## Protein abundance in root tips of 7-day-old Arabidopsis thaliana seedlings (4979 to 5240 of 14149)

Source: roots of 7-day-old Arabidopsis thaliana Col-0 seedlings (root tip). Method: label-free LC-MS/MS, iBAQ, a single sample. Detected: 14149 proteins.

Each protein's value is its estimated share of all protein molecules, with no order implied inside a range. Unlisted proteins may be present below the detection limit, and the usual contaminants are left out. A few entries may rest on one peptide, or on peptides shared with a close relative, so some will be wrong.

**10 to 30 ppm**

| gene name | accession | name |
| --- | --- | --- |
| ABCB1 | Q9ZR72 | ABC transporter B family member 1 |
| ABCB11 | Q9FWX7 | ABC transporter B family member 11 |
| ABCB15 | Q9LHD1 | ABC transporter B family member 15 |
| ACL5 | Q9S7X6 | Thermospermine synthase ACAULIS5 |
| AN | O23702 | C-terminal binding protein AN |
| AOX1A | Q39219 | Ubiquinol oxidase 1a, mitochondrial |
| APF1 | Q8VYV9 | Aspartyl protease family protein 1 |
| APK2 | O49196 | Adenylyl-sulfate kinase 2, chloroplastic |
| ASK4 | Q9LNT9 | SKP1-like protein 4 |
| At1g02370 | Q9FZ24 | Pentatricopeptide repeat-containing protein At1g02370, mitochondrial |
| At1g05070 | AT1G05070 | At1g05070/T7A14_6 |
| At1g05430 | AT1G05430 | Uncharacterized protein At1g05430 |
| At1g07470 | AT1G07470 | Uncharacterized protein |
| At1g09290 | AT1G09290 | Uncharacterized protein At1g09290 |
| At1g09490 | AT1G09490 | NAD-dependent epimerase/dehydratase domain-containing protein |
| At1g11240 | AT1G11240 | Ribosomal RNA-processing protein 17 |
| At1g16520 | AT1G16520 | (thale cress) hypothetical protein |
| At1g17130 | AT1G17130 | Splicing factor YJU2 |
| At1g18660 | AT1G18660 | (thale cress) hypothetical protein |
| At1g18700 | AT1G18700 | DNAJ heat shock N-terminal domain-containing protein |
| At1g21480 | AT1G21480 | Exostosin family protein |
| At1g21670 | AT1G21670 | (thale cress) hypothetical protein |
| At1g25375 | AT1G25375 | Metallo-hydrolase/oxidoreductase superfamily protein |
| AT1G25570 | AT1G25570 |  |
| At1g27150 | AT1G27150 | T7N9.21 |
| At1g27435 | AT1G27435 | Uncharacterized protein |
| At1g27752 | AT1G27752 | Ubiquitin system component Cue protein |
| At1g29030 | AT1G29030 | Apoptosis inhibitory protein 5 (API5) |
| At1g29220 | AT1G29220 | Transcriptional regulator family protein |
| At1g33230 | AT1G33230 | TMPIT-like protein |
| At1g36280 | AT1G36280 | Adenylosuccinate lyase |
| At1g47820 | AT1G47820 | (thale cress) hypothetical protein |
| At1g50570 | AT1G50570 | At1g50570 |
| At1g61100 | AT1G61100 | Disease resistance protein (TIR class) |
| At1g61690 | AT1G61690 | At1g61690 |
| At1g68070 | AT1G68070 | RING-type E3 ubiquitin transferase |
| At1g69680 | AT1G69680 | (thale cress) hypothetical protein |
| AT1G79070 | AT1G79070 |  |
| At2g01220 | AT2G01220 | Uncharacterized protein At2g01220 |
| At2g02730 | AT2G02730 | (thale cress) hypothetical protein |
| At2g05260 | AT2G05260 | (thale cress) hypothetical protein |
| At2g10950 | AT2G10950 | BSD domain-containing protein |
| At2g15270 | AT2G15270 | PRKR-interacting protein 1 |
| At2g23370 | AT2G23370 | Cyclin delta-3 |
| At2g24440 | AT2G24440 | (thale cress) hypothetical protein |
| At2g25530 | AT2G25530 | AFG1-like ATPase family protein |
| At2g27660 | AT2G27660 | Cysteine/Histidine-rich C1 domain family protein |
| At2g28960 | C0LGL4 | Probable LRR receptor-like serine/threonine-protein kinase At2g28960 |
| At2g36410 | AT2G36410 | Expressed protein |
| At2g37660 | O80934 | Uncharacterized protein At2g37660, chloroplastic |
| At2g41900 | P93755 | Zinc finger CCCH domain-containing protein 30 |
| At2g44360 | AT2G44360 | Ecotropic viral integration site protein |
| At2g44710 | AT2G44710 | RNA-binding (RRM/RBD/RNP motifs) family protein |
| At3g01260 | AT3G01260 | Galactose mutarotase-like superfamily protein |
| At3g01380 | AT3G01380 | GPI ethanolamine phosphate transferase 1 |
| At3g08680 | Q9C9Y8 | Probable inactive receptor kinase At3g08680 |
| At3g08740 | AT3G08740 | Elongation factor P (EF-P) family protein |
| At3g08930 | Q9SR93 | LIMR family protein At3g08930 |
| At3g08980 | AT3G08980 | Mitochondrial inner membrane protease subunit 2 |
| At3g16230 | AT3G16230 | AT3G16230 protein |
| At3g16560 | Q9LUS8 | Probable protein phosphatase 2C 40 |
| At3g17300 | AT3G17300 | (thale cress) hypothetical protein |
| At3g17420 | Q9LRP3 | Probable receptor-like protein kinase At3g17420 |
| At3g18230 | AT3G18230 | Uncharacterized protein At3g18230 |
| At3g18510 | AT3G18510 | Uncharacterized protein |
| At3g19240 | AT3G19240 | Dem protein |
| At3g23900 | AT3G23900 | RNA recognition motif (RRM)-containing protein |
| AT3G24420 | AT3G24420 |  |
| At3g27390 | Q8GUM4 | Uncharacterized membrane protein At3g27390 |
| At3g27930 | AT3G27930 | Beta-galactosidase |
| At3g47120 | Q9SD61 | Zinc finger CCCH domain-containing protein 42 |
| At3g52170 | AT3G52170 | DNA binding protein |
| At3g52220 | AT3G52220 | (thale cress) hypothetical protein |
| At3g54130 | Q9M391 | Ataxin-3 homolog |
| At3g59980 | AT3G59980 | (thale cress) hypothetical protein |
| At3g60910 | AT3G60910 | S-adenosyl-L-methionine-dependent methyltransferases superfamily protein |
| At3g61180 | AT3G61180 | RING-type E3 ubiquitin transferase |
| At3g62240 | AT3G62240 | Putative zinc-finger protein |
| AT4G02120 | AT4G02120 |  |
| At4g07950 | AT4G07950 | DNA-directed RNA polymerase subunit |
| At4g11160 | AT4G11160 | Translation initiation factor IF-2, mitochondrial |
| At4g12230 | AT4G12230 | Maspardin |
| AT4G16330 | AT4G16330 |  |
| At4g16765 | AT4G16765 | 2-oxoglutarate (2OG) and Fe(II)-dependent oxygenase superfamily protein |
| At4g17270 | Q9M0M4 | Putative MO25-like protein At4g17270 |
| At4g18070 | AT4G18070 | AT4G18070 protein |
| At4g19610 | AT4G19610 | Nucleotide/nucleic acid binding protein |
| At4g20840 | Q9SVG3 | Berberine bridge enzyme-like 21 |
| At4g23500 | AT4G23500 | Pectin lyase-like superfamily protein |
| At4g28830 | AT4G28830 | Methyltransferase-like protein 5 |
| At4g30820 | AT4G30820 | Cyclin-dependent kinase-activating kinase assembly factor-related / CDK-activating kinase assembly factor-like protein |
| At4g36610 | AT4G36610 | (thale cress) hypothetical protein |
| At5g03370 | AT5G03370 | acylphosphatase |
| At5g04710 | AT5G04710 | aspartyl aminopeptidase |
| At5g11730 | AT5G11730 | At5g11730 |
| At5g11970 | AT5G11970 | ABC family ABC transporter, putative (DUF3511) |
| At5g12120 | AT5G12120 | (thale cress) hypothetical protein |
| At5g12240 | AT5G12240 | Uncharacterized protein |
| At5g14680 | AT5G14680 | Adenine nucleotide alpha hydrolases-like superfamily protein |
| At5g16210 | AT5G16210 | AT5g16210/T21H19_130 |
| At5g18920 | AT5G18920 | CHCH domain-containing protein |
| At5g19140 | AT5G19140 | (thale cress) hypothetical protein |
| At5g19150 | Q94AF2 | ATP-dependent (S)-NAD(P)H-hydrate dehydratase |
| At5g20140 | AT5G20140 | (thale cress) hypothetical protein |
| AT5G41020 | AT5G41020 |  |
| At5g42660 | AT5G42660 | TOD1/MUCI70 glycosyltransferase-like domain-containing protein |
| At5g43720 | AT5G43720 | rRNA-processing protein EFG1 |
| At5g46620 | AT5G46620 | (thale cress) hypothetical protein |
| AT5G47420 | AT5G47420 |  |
| At5g49900 | AT5G49900 | Non-lysosomal glucosylceramidase |
| At5g49930 | AT5G49930 | Uncharacterized protein At5g49930 |
| At5g50380 | AT5G50380 | Exocyst subunit Exo70 family protein |
| At5g51520 | AT5G51520 | (thale cress) hypothetical protein |
| At5g52180 | AT5G52180 | Dbj|BAA83359.1 |
| At5g53310 | AT5G53310 | (thale cress) hypothetical protein |
| At5g55110 | Q9FLQ0 | Stigma-specific STIG1-like protein 2 |
| At5g55125 | AT5G55125 | Ribosomal protein L31 |
| AT5G56020 | AT5G56020 |  |
| At5g60030 | AT5G60030 | Uncharacterized protein |
| At5g61220 | AT5G61220 | (thale cress) hypothetical protein |
| At5g64680 | F4KF27 | Mediator-associated protein 2 |
| At5g65960 | AT5G65960 | Uncharacterized protein |
| At5g67130 | Q93XX5 | PI-PLC X domain-containing protein At5g67130 |
| ATI2 | Q8VY98 | ATG8-interacting protein 2 |
| BAM2 | O65258 | Beta-amylase 2, chloroplastic |
| CAMTA2 | Q6NPP4 | Calmodulin-binding transcription activator 2 |
| CAMTA3 | Q8GSA7 | Calmodulin-binding transcription activator 3 |
| CBP60C | C0SV51 | Calmodulin-binding protein 60 C |
| CBSCBSPB1 | Q9FMV3 | CBS domain-containing protein CBSCBSPB1 |
| CBSX1 | O23193 | CBS domain-containing protein CBSX1, chloroplastic |
| CCME | Q96326 | Cytochrome c-type biogenesis protein CcmE homolog, mitochondrial |
| CCZ1B | C0Z274 | Vacuolar fusion protein CCZ1 homolog B |
| CERK1 | A8R7E6 | Chitin elicitor receptor kinase 1 |
| CIPK26 | Q84VQ3 | CBL-interacting serine/threonine-protein kinase 26 |
| CKA1 | Q08467 | Casein kinase II subunit alpha-1 |
| CKL12 | Q8VYK9 | Casein kinase 1-like protein 12 |
| CLPR1 | Q9XJ35 | ATP-dependent Clp protease proteolytic subunit-related protein 1, chloroplastic |
| CNX3 | Q39056 | Cyclic pyranopterin monophosphate synthase, mitochondrial |
| CPK10 | Q9M9V8 | Calcium-dependent protein kinase 10 |
| CPL1 | Q5YDB6 | RNA polymerase II C-terminal domain phosphatase-like 1 |
| CPP1 | Q9FN50 | Protein CHAPERONE-LIKE PROTEIN OF POR1, chloroplastic |
| CRK29 | Q8S9L6 | Cysteine-rich receptor-like protein kinase 29 |
| CWINV6 | Q8W4S6 | Beta-fructofuranosidase, insoluble isoenzyme CWINV6 |
| CYP57 | Q6Q152 | Peptidyl-prolyl cis-trans isomerase CYP57 |
| CYP705A27 | AT1G50520 |  |
| CYP71B28 | Q9SAE3 | Cytochrome P450 71B28 |
| D2HGDH | O23240 | D-2-hydroxyglutarate dehydrogenase, mitochondrial |
| DGK5 | Q9C5E5 | Diacylglycerol kinase 5 |
| DIM1A | O22268 | Ribosomal RNA small subunit methyltransferase |
| DMS3 | Q94A79 | Protein DEFECTIVE IN MERISTEM SILENCING 3 |
| DPL1 | Q9C509 | Sphingosine-1-phosphate lyase |
| EHD2 | B3LF48 | EH domain-containing protein 2 |
| ELP5 | F4IQJ2 | Elongator complex protein 5 |
| ENODL8 | Q6NLD7 | Early nodulin-like protein 8 |
| EXO | Q9ZPE7 | Protein EXORDIUM |
| EXPA13 | Q9M9P0 | Expansin-A13 |
| FAD6 | P46312 | Omega-6 fatty acid desaturase, chloroplastic |
| FHA2 | Q9SFV2 | FHA domain-containing protein FHA2 |
| FIS1A | Q9M1J1 | Mitochondrial fission 1 protein A |
| FKBP20-1 | Q9M2S7 | Peptidyl-prolyl cis-trans isomerase FKBP20-1 |
| FLA16 | Q8RWC5 | Fasciclin-like arabinogalactan protein 16 |
| FTA | Q9LX33 | Protein farnesyltransferase/geranylgeranyltransferase type-1 subunit alpha |
| FUT4 | Q9SJP2 | Probable fucosyltransferase 4 |
| GEK1 | Q9ZPQ3 | D-aminoacyl-tRNA deacylase |
| GFAT1 | Q9LIP9 | Glutamine--fructose-6-phosphate aminotransferase [isomerizing] 1 |
| GGCT2;2 | Q84MC1 | Gamma-glutamylcyclotransferase 2-2 |
| GGPPS1 | P34802 | Heterodimeric geranylgeranyl pyrophosphate synthase large subunit 1, chloroplastic |
| GLCNAC1PUT2 | O64765 | UDP-N-acetylglucosamine diphosphorylase 2 |
| GLYK | Q944I4 | D-glycerate 3-kinase, chloroplastic |
| GPC1 | Q9FJB4 | Glycerophosphocholine acyltransferase 1 |
| gpmA1 | Q9LM13 | 2,3-bisphosphoglycerate-dependent phosphoglycerate mutase 1 |
| GPT | AT2G41490 |  |
| HCS1 | Q9SL92 | Biotin--protein ligase 1, chloroplastic |
| HDA5 | Q8RX28 | Histone deacetylase 5 |
| HMGA | Q43386 | HMG-Y-related protein A |
| HPD | P93836 | 4-hydroxyphenylpyruvate dioxygenase |
| HSFA1B | O81821 | Heat stress transcription factor A-1b |
| IGMT1 | Q9LPU5 | Indole glucosinolate O-methyltransferase 1 |
| IGMT2 | Q9LPU7 | Indole glucosinolate O-methyltransferase 2 |
| IRX12 | O80434 | Laccase-4 |
| ISCA | Q9XIK3 | Iron-sulfur assembly protein IscA, chloroplastic |
| KAKU4 | Q949W6 | Protein KAKU4 |
| KIN13A | Q940B8 | Kinesin-like protein KIN-13A |
| KLCR2 | Q9LII8 | Protein KINESIN LIGHT CHAIN-RELATED 2 |
| KU70 | Q9FQ08 | ATP-dependent DNA helicase 2 subunit KU70 |
| KU80 | Q9FQ09 | ATP-dependent DNA helicase 2 subunit KU80 |
| LAC17 | Q9FJD5 | Laccase-17 |
| LPPE1 | F4J220 | Lipid phosphate phosphatase epsilon 1, chloroplastic |
| MED8 | Q4V3C1 | Mediator of RNA polymerase II transcription subunit 8 |
| MES14 | Q9FVW3 | Putative methylesterase 14, chloroplastic |
| MIP2 | Q9FIN7 | MAG2-interacting protein 2 |
| ML1 | Q8W4I9 | Protein MEI2-like 1 |
| MRF2 | O80548 | MA3 DOMAIN-CONTAINING TRANSLATION REGULATORY FACTOR 2 |
| MSL10 | Q9LYG9 | Mechanosensitive ion channel protein 10 |
| NAP1 | Q5S2C4 | Protein NAP1 |
| NAR1 | Q94CL6 | Protein NAR1 |
| NET4A | F4KEW8 | Protein NETWORKED 4A |
| NIFU5 | Q9C8J2 | NifU-like protein 5, mitochondrial |
| NIH | F4IDQ6 | DExH-box ATP-dependent RNA helicase DExH2 |
| NIT4 | P46011 | Bifunctional nitrilase/nitrile hydratase NIT4 |
| NOP2B | Q8VYM6 | 26S rRNA (cytosine-C(5))-methyltransferase NOP2B |
| NOP2C | Q84MA1 | rRNA (cytosine-C(5))-methyltransferase NOP2C |
| NRPB7 | P38421 | DNA-directed RNA polymerase II subunit 7 |
| NTL9 | F4JN35 | Protein NTM1-like 9 |
| NUP160 | Q9C811 | Nuclear pore complex protein NUP160 |
| PAP3 | O82291 | Probable plastid-lipid-associated protein 3, chloroplastic |
| PCMP-H28 | A8MQA3 | Pentatricopeptide repeat-containing protein At4g21065 |
| PCR8 | Q9M815 | Protein PLANT CADMIUM RESISTANCE 8 |
| PER63 | Q9FL16 | Peroxidase 63 |
| PHIP1 | Q9M3B8 | Phragmoplastin interacting protein 1 |
| PLR3 | O65679 | Probable pinoresinol-lariciresinol reductase 3 |
| PME16 | Q9SKX2 | Probable pectinesterase/pectinesterase inhibitor 16 |
| PNP1 | Q8GZQ3 | Polyribonucleotide nucleotidyltransferase 1, chloroplastic |
| PORC | O48741 | Protochlorophyllide reductase C, chloroplastic |
| POT13 | Q8LPL8 | Potassium transporter 13 |
| PP2A5 | O04951 | Serine/threonine-protein phosphatase PP2A-5 catalytic subunit |
| PPX1 | P48529 | Serine/threonine-protein phosphatase PP-X isozyme 1 |
| PURU2 | F4JP46 | Formyltetrahydrofolate deformylase 2, mitochondrial |
| PVA41 | Q1ECE0 | Vesicle-associated protein 4-1 |
| QSOX1 | Q8W4J3 | Sulfhydryl oxidase 1 |
| RABG3D | Q9C820 | Ras-related protein RABG3d |
| RBL15 | Q8LB17 | Rhomboid-like protein 15 |
| RDL4 | Q9SUT0 | Probable cysteine protease RDL4 |
| RIBF2 | Q8VZR0 | FAD synthetase 2, chloroplastic |
| RID3 | Q9M3B4 | Protein ROOT INITIATION DEFECTIVE 3 |
| RNS3 | P42815 | Ribonuclease 3 |
| RPL12A | P50883 | Large ribosomal subunit protein uL11z |
| RPL21 | P51412 | Large ribosomal subunit protein bL21c |
| RPT2 | Q682S0 | Root phototropism protein 2 |
| RRC1 | Q9C5J3 | Protein RRC1 |
| RZ1B | O22703 | Glycine-rich RNA-binding protein RZ1B |
| SCPL27 | Q9SFB5 | Serine carboxypeptidase-like 27 |
| SEC1A | Q9LPC3 | Berberine bridge enzyme-like 1 |
| SEOB | Q9SS87 | Protein SIEVE ELEMENT OCCLUSION B |
| SHL | Q9FEN9 | Chromatin remodeling protein SHL |
| SQD2 | Q8S4F6 | Sulfoquinovosyl transferase SQD2 |
| SULTR1;1 | Q9SAY1 | Sulfate transporter 1.1 |
| SVR3 | F4K410 | Putative elongation factor TypA-like SVR3, chloroplastic |
| SWO1 | F4JP43 | Protein SWOLLEN 1 |
| TAP46 | Q8LDQ4 | PP2A regulatory subunit TAP46 |
| TBL16 | F4K5L5 | Protein trichome birefringence-like 16 |
| TFIIB2 | Q9SS44 | Transcription initiation factor IIB-2 |
| THG1 | F4IRQ5 | tRNA(His) guanylyltransferase 1 |
| THO3 | Q9FKT5 | THO complex subunit 3 |
| TIC21 | Q9SHU7 | Protein TIC 21, chloroplastic |
| TIC214 | P56785 | Protein TIC 214 |
| TIM14-2 | Q9SF33 | Mitochondrial import inner membrane translocase subunit TIM14-2 |
| TMK1 | P43298 | Receptor protein kinase TMK1 |
| TON1A | Q9FQ25 | Protein TONNEAU 1a |
| TOPP6 | P48486 | Serine/threonine-protein phosphatase PP1 isozyme 6 |
| TRN2 | Q9FIQ5 | Protein TORNADO 2 |
| TTM1 | Q9C9B9 | Inorganic pyrophosphatase TTM1 |
| TTM3 | Q9SIY3 | Triphosphate tunnel metalloenzyme 3 |
| UBC23 | Q9ZVX1 | Probable ubiquitin-conjugating enzyme E2 23 |
| UBC32 | Q9LSP7 | Ubiquitin-conjugating enzyme E2 32 |
| UBC6 | P42750 | Ubiquitin-conjugating enzyme E2 6 |
| UCH1 | Q9FFF2 | Ubiquitin carboxyl-terminal hydrolase |
| UPM1 | Q42606 | S-adenosyl-L-methionine-dependent uroporphyrinogen III methyltransferase, chloroplastic |
| VPS35A | Q7X659 | Vacuolar protein sorting-associated protein 35A |
| VPS35C | A8R7K9 | Vacuolar protein sorting-associated protein 35C |
| VRN1 | Q8L3W1 | B3 domain-containing transcription factor VRN1 |
| VUP1 | Q9LSZ3 | Vascular-related unknown protein 1 |